Benzylisoquinoline alkaloids and their precursors in leaves of Macleaya cordata plantlets

Macleaya cordata, plume poppy, is a medicinal plant of the poppy family. It makes the antimicrobial benzophenanthridine alkaloids sanguinarine and chelerythrine from tyrosine, by way of dopamine, reticuline, scoulerine and the protopine-type alkaloids. Leaves were taken from plantlets regenerated by tissue culture from a single high-alkaloid line. The plantlets had been grown on MS medium with ordinary, unlabelled tyrosine added for six days, as the control for a 13C-tyrosine feeding experiment. A targeted LC-MS panel, confirmed with authentic standards, measured the pathway's intermediates and end products.

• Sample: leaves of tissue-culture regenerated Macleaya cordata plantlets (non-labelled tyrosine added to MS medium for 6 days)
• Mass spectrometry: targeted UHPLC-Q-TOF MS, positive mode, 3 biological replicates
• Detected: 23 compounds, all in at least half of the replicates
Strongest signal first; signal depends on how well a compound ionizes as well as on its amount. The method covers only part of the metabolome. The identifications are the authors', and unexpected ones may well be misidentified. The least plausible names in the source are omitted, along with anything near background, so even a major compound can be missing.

Allocryptopine; Protopine; Sanguinarine; Chelerythrine; cis-N-Methylcanadine; Reticuline; Dihydrosanguinarine; N-Methylscoulerine; N-Methylstylopine; Tetrahydrocolumbamine; N-Methylcoclaurine; Scoulerine; Dopamine; Tyramine; Dihydrochelerythrine; Tyrosine; Cheilanthifoline; Coclaurine; Norcoclaurine; N-Methylcheilanthifoline; Canadine; 3'-Hydroxy-N-methylcoclaurine; Stylopine.

The protopine-type alkaloids allocryptopine and protopine give the strongest signals in leaf, ahead of sanguinarine and chelerythrine. Early intermediates such as norcoclaurine, coclaurine and 3'-hydroxy-N-methylcoclaurine give some of the weakest signals.